== 6-Oxolithocholic acid ==

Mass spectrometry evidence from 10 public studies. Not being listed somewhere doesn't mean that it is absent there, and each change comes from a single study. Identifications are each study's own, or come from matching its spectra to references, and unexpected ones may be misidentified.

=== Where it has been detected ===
- feces (Homo sapiens)  3 studies
- cecal contents (Mus musculus)  2 studies
- feces (Felis catus)  1 study
- feces (Mus musculus)  1 study
- cecal content (Rattus norvegicus)  1 study
- blood serum (Rattus norvegicus)  1 study
- blood serum (Sus scrofa)  1 study

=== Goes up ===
- Envigo (hyperparasitemia-susceptible) vs Jackson (resistant) vendor mice [cecal content of 7-week-old female C57BL/6 mice]: 1.6x (n=6)
- high-fat diet vs standard diet, wild type [liver of adult male C57BL/6J mice]: 2.8x (n=5)

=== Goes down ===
- antibiotic treatment vs untreated [feces of female C57BL/6J mice]: quantified only in control (n=8)